Title: Intracellular metabolites of immortalized mouse bone marrow-derived macrophages 2 h after fresh DMEM

Immortalized mouse bone marrow-derived macrophages (iBMDM) were washed and given fresh DMEM complete medium without added keto acids, then extracted with 80% methanol after 2 hours. The cells serve as the untreated control in a study of how branched-chain α-keto acids released by cancer cells affect macrophage metabolism and polarization. Metabolites were measured by untargeted GC×GC-TOF mass spectrometry after oximation and silylation.

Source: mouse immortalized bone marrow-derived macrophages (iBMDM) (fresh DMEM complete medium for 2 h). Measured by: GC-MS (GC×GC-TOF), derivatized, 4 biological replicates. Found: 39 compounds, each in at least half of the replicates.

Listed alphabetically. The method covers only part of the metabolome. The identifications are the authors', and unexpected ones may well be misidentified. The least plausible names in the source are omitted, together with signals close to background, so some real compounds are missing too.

- 2-Hydroxyglutaric acid
- 2-Oxoglutaric acid
- 3-Phosphoglyceric acid
- Adenine
- AMP
- Aspartic acid
- beta-Alanine
- Cholesterol
- Citric acid
- Creatinine
- Cysteine
- Fumaric acid
- Glutamine
- Glycerol 3-phosphate
- Glycine
- Hexose
- Inositol
- Isoleucine
- Itaconic acid
- Lactic acid
- Leucine
- Lysine
- Malic acid
- Methionine
- myo-Inositol
- Ornithine
- Phenylalanine
- Proline
- Putrescine
- Pyruvic acid
- Sarcosine
- Serine
- Succinic acid
- Taurine
- Threonic acid
- Tryptophan
- Tyrosine
- Urea
- Valine

The panel covers glycolytic and TCA-cycle intermediates, amino acids, a polyamine, adenine and AMP. It includes itaconic acid, an immunometabolite that macrophages make from cis-aconitate via ACOD1 (IRG1).